**Hexose phosphate**

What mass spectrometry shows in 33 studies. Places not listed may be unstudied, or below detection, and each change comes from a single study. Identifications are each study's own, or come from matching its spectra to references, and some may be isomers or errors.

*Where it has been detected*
blood serum (Homo sapiens); 2 studies
promastigotes (Leishmania donovani); 2 studies
bone marrow-derived macrophages (Mus musculus); 2 studies
liver (Mus musculus); 2 studies
embryo (Anopheles gambiae); 1 study
kefir (Bos taurus); 1 study
cultured cells (Escherichia coli); 1 study
cecal contents (Gallus gallus); 1 study
HCCLM3 cells (Homo sapiens); 1 study
monocytes (Homo sapiens); 1 study
ciPTEC cells (Homo sapiens); 1 study
U2OS cells (Homo sapiens); 1 study
THP-1 cells (Homo sapiens); 1 study
SCC13 cells (Homo sapiens); 1 study
ciPTEC-14.4 cells (Homo sapiens); 1 study
OVCAR-8 cells (Homo sapiens); 1 study
786-O cells (Homo sapiens); 1 study
anterior insular cortex (Macaca fascicularis); 1 study
parietal cortex (Macaca fascicularis); 1 study
primary visual cortex (Macaca fascicularis); 1 study
colon (Macaca fascicularis); 1 study
bone marrow-derived dendritic cells (Mus musculus); 1 study
feces (Mus musculus); 1 study
blood serum (Mus musculus); 1 study
testis (Mus musculus); 1 study
CD8-positive T cells (Mus musculus); 1 study
heart (Mus musculus); 1 study
cultured cells (Mycobacterium tuberculosis); 1 study
cultured cells (Pseudomonas aeruginosa); 1 study
feces (Rattus norvegicus); 1 study
kidney (Rattus norvegicus); 1 study
cultured cells (Saccharomyces cerevisiae); 1 study
whole plant (Spirodela polyrhiza); 1 study
cultured cells (Sulfitobacter sp.); 1 study
kefir (microbial community with Bos taurus); 1 study

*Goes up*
blood serum of mice | 1 h after alpelisib vs baseline, on chow | 2.4x (n=5)
human ciPTEC-14.4 conditionally immortalized proximal tubule epithelial cells | serum-free medium (24 h) vs serum-containing medium | 7.9x (n=6)
embryos laid by blood-fed Anopheles gambiae females | 22-24 h vs 4-6 h after laying, dsGFP control embryos | 4x (n=3)
human OVCAR-8 ovarian carcinoma cells | MMD knockout vs non-targeting control | 2.2x (n=3)

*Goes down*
human ciPTEC-14.4 conditionally immortalized proximal tubule epithelial cells | antimycin A plus 2-deoxy-D-glucose (24 h, normoxia) vs serum-free vehicle | 7.2x (n=3)
Escherichia coli K-12 cells grown in shake flasks | stationary phase (1 d) vs exponential phase, on glucose | 30x (n=3)
Escherichia coli K-12 cells grown in shake flasks | stationary phase (3 d) vs exponential phase, on glucose | 28x (n=3)